## PA 16:1_18:1

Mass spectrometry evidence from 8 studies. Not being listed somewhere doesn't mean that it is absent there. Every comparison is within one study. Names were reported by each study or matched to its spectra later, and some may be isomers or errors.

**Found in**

- embryo (Anopheles gambiae) [1 study]
- cultured cells (Escherichia coli) [1 study]
- HCT116 cells (Homo sapiens) [1 study]
- PANC-1 cells (Homo sapiens) [1 study]
- SW1990 cells (Homo sapiens) [1 study]
- cultured cells (Komagataella phaffii) [1 study]
- cultured cells (Mycolicibacterium smegmatis) [1 study]
- cultured cells (Pseudomonas aeruginosa) [1 study]

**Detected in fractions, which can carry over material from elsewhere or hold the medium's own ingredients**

- brain, synaptic junctions (Mus musculus) [1 study]

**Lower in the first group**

- human HCT116 colorectal cancer cells | ECI2 overexpression vs negative control vector | 2.2x (n=3)
- human SW1990 pancreatic cancer cells | JTC801 (3.5 µM, 12 h) vs untreated | 2.1x (n=6)